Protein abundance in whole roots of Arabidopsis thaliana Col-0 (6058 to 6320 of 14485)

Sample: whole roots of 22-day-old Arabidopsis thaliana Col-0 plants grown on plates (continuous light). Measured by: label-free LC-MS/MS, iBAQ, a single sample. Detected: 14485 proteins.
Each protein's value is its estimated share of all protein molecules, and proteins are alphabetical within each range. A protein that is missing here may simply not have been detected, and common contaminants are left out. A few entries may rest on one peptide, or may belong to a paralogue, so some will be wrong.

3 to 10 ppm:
gene name	protein
AAO3	Abscisic-aldehyde oxidase
AATL1	Lysine histidine transporter-like 8
ABCF5	ABC transporter F family member 5
ABCG20	ABC transporter G family member 20
ADG2	Glucose-1-phosphate adenylyltransferase large subunit 1, chloroplastic
AHL	3',5'-bisphosphate nucleotidase AHL
AHL26	AT-hook motif nuclear-localized protein 26
ALA3	Phospholipid-transporting ATPase 3
APK2	Adenylyl-sulfate kinase 2, chloroplastic
ARAC4	Rac-like GTP-binding protein ARAC4
ARP5	Actin-related protein 5
ARP9	Actin-related protein 9
At1g01920	SET domain-containing protein
AT1G03830	
At1g07970	Cytochrome B561, amino-terminal protein
At1g09390	GDSL esterase/lipase At1g09390
At1g10490	RNA cytidine acetyltransferase 1
AT1G15420	
At1g15480	Pentatricopeptide repeat-containing protein At1g15480, mitochondrial
At1g23170	Uncharacterized protein
At1g27900	Probable pre-mRNA-splicing factor ATP-dependent RNA helicase DEAH4
At1g28610	GDSL esterase/lipase At1g28610
At1g29110	Cysteine proteinases superfamily protein
At1g29530	At1g29530
At1g30760	Monolignol oxidoreductase AtBBE-like 13
At1g32730	Electron carrier/iron ion-binding protein
At1g33780	Electron transporter, putative (DUF179)
At1g42480	TLR4 regulator/MIR-interacting MSAP protein
AT1G50120	
AT1G61990	
At1g63830	PLAC8 family protein
At1g65150	T23K8.6
At1g65570	Pectin lyase-like superfamily protein
At1g76200	NADH dehydrogenase [ubiquinone] 1 beta subcomplex subunit 2
AT1G77420	
At1g78140	Uncharacterized methyltransferase At1g78140, chloroplastic
AT1G79070	
At1g80170	Probable polygalacturonase At1g80170
At2g03480	Probable methyltransferase PMT5
At2g04410	RPM1-interacting protein 4 (RIN4) family protein
At2g16230	glucan endo-1,3-beta-D-glucosidase
At2g16790	Gluconokinase
At2g26810	Methyltransferase family protein
At2g32850	non-specific serine/threonine protein kinase
At2g36930	Expressed protein
At2g39750	Probable methyltransferase PMT11
At2g41040	Uncharacterized methyltransferase At2g41040, chloroplastic
At2g41900	Zinc finger CCCH domain-containing protein 30
At2g46080	(thale cress) hypothetical protein
At2g46230	At2g46230/T3F17.12
At3g02510	Regulator of chromosome condensation (RCC1) family protein
At3g03320	ASCH domain-containing protein
At3g03940	Putative casein kinase
At3g04470	Uncharacterized protein At3g04470
At3g04490	Exportin-4
At3g04710	(thale cress) hypothetical protein
At3g05760	AT3g05760/F10A16_5
At3g06390	CASP-like protein 1D2
At3g08960	ARM repeat superfamily protein
At3g10020	Plant/protein
AT3G10630	Glycosyltransferase
At3g12210	(thale cress) hypothetical protein
At3g12860	Nucleolar protein 56
At3g13440	Methyltransferase small domain-containing protein
At3g13800	At3g13800
At3g15160	AP-5 complex subunit zeta-1
At3g18270	Dipeptide epimerase
At3g19650	At3g19650
At3g20300	Extracellular ligand-gated ion channel protein (DUF3537)
At3g23190	(thale cress) hypothetical protein
At3g27610	At3g27610
At3g28670	At3g28670
At3g55290	(thale cress) hypothetical protein
At3g61490	Pectin lyase-like superfamily protein
AT4G00980	
At4g01410	At4g01410
At4g02530	Thylakoid lumenal 16.5 kDa protein, chloroplastic
At4g09770	TRAF-like family protein
AT4G12290	
At4g12300	Cytochrome P450
At4g12770	Auxilin-related protein 2
At4g13710	Probable pectate lyase 15
AT4G15960	
At4g16070	Sn1-specific diacylglycerol lipase alpha
AT4G16100	
AT4G25150	
At4g31540	Exocyst subunit Exo70 family protein
At4g38370	Phosphoglycerate mutase family protein
At5g03370	acylphosphatase
AT5G03880	
At5g04000	Uncharacterized protein F8F6_210
At5g05160	Probable leucine-rich repeat receptor-like protein kinase At5g05160
At5g10630	Uncharacterized protein At5g10630
At5g11330	FAD-binding domain-containing protein
At5g11600	Uncharacterized protein At5g11600
At5g11640	Thioredoxin superfamily protein
At5g12260	Uncharacterized protein
At5g13360	Auxin-responsive GH3 family protein
At5g15680	(thale cress) hypothetical protein
At5g18850	Low-density receptor-like protein
At5g24810	ABC1 family protein
At5g27820	(thale cress) hypothetical protein
At5g37590	Tetratricopeptide repeat (TPR)-like superfamily protein
At5g43910	PfkB-like carbohydrate kinase family protein
AT5G45480	
At5g46850	Phosphatidylinositol-glycan biosynthesis class X-like protein
At5g47840	Adenylate kinase 2, chloroplastic
AT5G47860	
AT5G48650	
At5g49210	AT5g49210/K21P3_8
At5g49220	(thale cress) hypothetical protein
At5g51140	RNA pseudouridine synthase 7
AT5G51350	
At5g53330	(thale cress) hypothetical protein
At5g53860	Uncharacterized protein At5g53860
At5g56140	KH domain-containing protein At5g56140
At5g61330	Uncharacterized protein
At5g61530	Uncharacterized Rho GTPase-activating protein At5g61530
At5g65490	Protein ecdysoneless homolog
At5g66180	SAM-dependent MTase RsmB/NOP-type domain-containing protein
AtbZIP52	
ATG6	Beclin-1-like protein
ATRPC14	
AZG1	Adenine/guanine permease AZG1
BAG3	BAG family molecular chaperone regulator 3
BRCC36A	
CAN2	Staphylococcal-like nuclease CAN2
CDKD-2	Cyclin-dependent kinase D-2
CHLI1	Magnesium-chelatase subunit ChlI-1, chloroplastic
CLPB4	Chaperone protein ClpB4, mitochondrial
CML44	Probable calcium-binding protein CML44
CNX3	Cyclic pyranopterin monophosphate synthase, mitochondrial
CP2	2-oxoglutarate and iron-dependent oxygenase domain-containing protein CP2
CPL1	RNA polymerase II C-terminal domain phosphatase-like 1
CPSF30	30-kDa cleavage and polyadenylation specificity factor 30
CRTISO	Prolycopene isomerase, chloroplastic
CRWN2	Protein CROWDED NUCLEI 2
CTU2	Cytoplasmic tRNA 2-thiolation protein 2
CXIP4	CAX-interacting protein 4
CYP26-2	Peptidyl-prolyl cis-trans isomerase CYP26-2, chloroplastic
CYP72A15	Cytochrome P450 72A15
CYP734A1	Cytochrome P450 734A1
DMS3	Protein DEFECTIVE IN MERISTEM SILENCING 3
DRP1B	Phragmoplastin DRP1B
EER5	Enhanced ethylene response protein 5
EMB2758	Pentatricopeptide repeat-containing protein At4g33990
EML	Embryogenesis-like protein
FAO4B	Long-chain-alcohol oxidase FAO4B
FH7	Formin-like protein 7
FIGL1	ATPase family AAA domain-containing protein FIGL1
FPG1	Formamidopyrimidine-DNA glycosylase
FRO5	Ferric reduction oxidase 5
GAUT8	Galacturonosyltransferase 8
GEK1	D-aminoacyl-tRNA deacylase
GGPPS1	Heterodimeric geranylgeranyl pyrophosphate synthase large subunit 1, chloroplastic
GH3.9	Putative indole-3-acetic acid-amido synthetase GH3.9
GK3	Guanylate kinase 3, chloroplastic
GLN1-4	Glutamine synthetase cytosolic isozyme 1-4
gpmA1	2,3-bisphosphoglycerate-dependent phosphoglycerate mutase 1
GSTF14	Glutathione S-transferase F14
HAG1	Histone acetyltransferase GCN5
HTH	Protein HOTHEAD
IQM3	IQ domain-containing protein IQM3
IRX10L	Probable beta-1,4-xylosyltransferase IRX10L
JAL41	Jacalin-related lectin 41
JAL5	Jacalin-related lectin 5
KAS	3-oxoacyl-[acyl-carrier-protein] synthase, mitochondrial
KU70	ATP-dependent DNA helicase 2 subunit KU70
LAC17	Laccase-17
LHCB4.3	Chlorophyll a-b binding protein CP29.3, chloroplastic
LLG1	GPI-anchored protein LLG1
LOG2	Probable E3 ubiquitin-protein ligase LOG2
LPAT1	1-acyl-sn-glycerol-3-phosphate acyltransferase LPAT1, chloroplastic
LPP3	Putative lipid phosphate phosphatase 3, chloroplastic
LRK10L-2.6	Protein SUPPRESSOR OF NPR1-1 CONSTITUTIVE 4
LTPG30	Non-specific lipid transfer protein GPI-anchored 30
MAD1	Mitotic spindle checkpoint protein MAD1
MAP1D	Methionine aminopeptidase 1D, chloroplastic/mitochondrial
MCTP5	Multiple C2 domain and transmembrane region protein 5
MCU2	Calcium uniporter protein 2, mitochondrial
MED4	Mediator of RNA polymerase II transcription subunit 4
MED9	Mediator of RNA polymerase II transcription subunit 9
MFP1	MAR-binding filament-like protein 1
MIOX2	Inositol oxygenase 2
ML1	Protein MEI2-like 1
MLO6	MLO-like protein 6
MRF2	MA3 DOMAIN-CONTAINING TRANSLATION REGULATORY FACTOR 2
MTB	N6-adenosine-methyltransferase non-catalytic subunit MTB
MUR3	Xyloglucan galactosyltransferase MUR3
MYOB1	Myosin-binding protein 1
NDA2	Internal alternative NAD(P)H-ubiquinone oxidoreductase A2, mitochondrial
NEDP1	NEDD8-specific protease 1
NHD1	Sodium/proton antiporter 1
NOC2	Nucleolar complex-associated protein 2
NOC4	Protein NUCLEOLAR COMPLEX ASSOCIATED 4
NOP2B	26S rRNA (cytosine-C(5))-methyltransferase NOP2B
NOP2C	rRNA (cytosine-C(5))-methyltransferase NOP2C
NPC1	Non-specific phospholipase C1
NRPB6A	DNA-directed RNA polymerases II, IV and V subunit 6A
NUP88	Nuclear pore complex protein NUP88
OFUT35	O-fucosyltransferase 35
OSCA1	Hyperosmolality-gated Ca2+ permeable channel 1.1
P23-2	Co-chaperone protein p23-2
PAGR	Protein PECTIC ARABINOGALACTAN SYNTHESIS-RELATED
PAH2	Phosphatidate phosphatase PAH2
PAT14	Probable protein S-acyltransferase 14
PCMP-H28	Pentatricopeptide repeat-containing protein At4g21065
PDF1A	Peptide deformylase 1A, chloroplastic/mitochondrial
PER59	Peroxidase 59
PFK4	ATP-dependent 6-phosphofructokinase 4, chloroplastic
PLC1	Phosphoinositide phospholipase C 1
PLDBETA1	Phospholipase D beta 1
PME36	Probable pectinesterase/pectinesterase inhibitor 36
PME47	Probable pectinesterase/pectinesterase inhibitor 47
PP2A2	Serine/threonine-protein phosphatase PP2A-2 catalytic subunit
PPD1	PsbP domain-containing protein 1, chloroplastic
PPD5	PsbP domain-containing protein 5, chloroplastic
PROT1	Proline transporter 1
PSB27-1	Photosystem II repair protein PSB27-H1, chloroplastic
PTL	Trihelix transcription factor PTL
RABH1E	Ras-related protein RABH1e
RBR1	Retinoblastoma-related protein 1
RHON1	Rho-N domain-containing protein 1, chloroplastic
RID3	Protein ROOT INITIATION DEFECTIVE 3
RPS12	Small ribosomal subunit protein uS12m
RPS20	Small ribosomal subunit protein bS20c
RPS6	Small ribosomal subunit protein bS6c
RPT6B	26S proteasome regulatory subunit 8 homolog B
SBH1	Sphinganine C4-monooxygenase 1
SBT2.5	Subtilisin-like protease SBT2.5
SCPL3	Serine carboxypeptidase-like 3
SCPL7	Serine carboxypeptidase-like 7
SDHAF2	Succinate dehydrogenase assembly factor 2, mitochondrial
SNL2	Paired amphipathic helix protein Sin3-like 2
SOG1	SUPPRESSOR OF GAMMA RESPONSE 1
SOT5	Cytosolic sulfotransferase 5
SPP3B	Probable sucrose-phosphatase 3b
SQE1	Squalene epoxidase 1
SRT2	NAD-dependent protein deacylase SRT2
STIPL1	Septin and tuftelin-interacting protein 1 homolog 1
STY8	Serine/threonine-protein kinase STY8
SUC2	Sucrose transport protein SUC2
SUGTL4	Sugar transporter ERD6-like 1
SVR3	Putative elongation factor TypA-like SVR3, chloroplastic
SWEET17	Bidirectional sugar transporter SWEET17
TAF4B	Transcription initiation factor TFIID subunit 4b
TATA	Sec-independent protein translocase protein TATA, chloroplastic
TFCC	Tubulin-folding cofactor C
TIM21	Probable mitochondrial import inner membrane translocase subunit TIM21
TIP1-3	Aquaporin TIP1-3
TOC120	Translocase of chloroplast 120, chloroplastic
TOR	Serine/threonine-protein kinase TOR
UBC20	Ubiquitin-conjugating enzyme E2 20
UBC32	Ubiquitin-conjugating enzyme E2 32
UBP5	Ubiquitin carboxyl-terminal hydrolase 5
UGE2	UDP-glucose 4-epimerase 2
UGT74E2	UDP-glycosyltransferase 74E2
UMK1	Probable UMP-CMP kinase 1
WDL3	Protein WVD2-like 3
WIT2	WPP domain-interacting tail-anchored protein 2
WPP1	WPP domain-containing protein 1
WRKY4	Probable WRKY transcription factor 4
XLG1	Extra-large guanine nucleotide-binding protein 1